# Metabolites detected by GC-MS in Edwardsiella tarda cells

Edwardsiella tarda is a Gram-negative bacterium that causes edwardsiellosis in farmed fish and can also infect people. Cells of a fish isolate, of lines of it evolved under rising tobramycin, and of a clinical multidrug-resistant isolate were grown with or without added aspartate. The cells were then quenched in cold methanol, extracted, derivatized with methoxyamine and MSTFA, and analysed by gas chromatography–mass spectrometry. Tobramycin is an aminoglycoside antibiotic, and its uptake into bacteria depends on the proton motive force.

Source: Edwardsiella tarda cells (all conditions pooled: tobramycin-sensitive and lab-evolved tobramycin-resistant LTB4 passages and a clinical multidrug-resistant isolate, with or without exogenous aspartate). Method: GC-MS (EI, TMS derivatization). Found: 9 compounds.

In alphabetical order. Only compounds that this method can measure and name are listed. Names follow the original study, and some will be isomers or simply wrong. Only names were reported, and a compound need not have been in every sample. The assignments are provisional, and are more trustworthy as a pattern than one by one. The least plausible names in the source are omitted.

* Glycine
* Lactic acid
* Malic acid
* Oxalic acid
* Palmitic acid
* Proline
* Stearic acid
* Succinic acid
* Valine

The compounds reported span central carbon metabolism, namely the TCA-cycle intermediates succinate and malate and the fermentation product lactate, together with the amino acids glycine, proline and valine and the saturated fatty acids palmitate and stearate. These are the polar metabolites and fatty acids that methoximation and silylation typically make visible by GC-MS. No amounts were given, so the list does not indicate how abundant any compound is.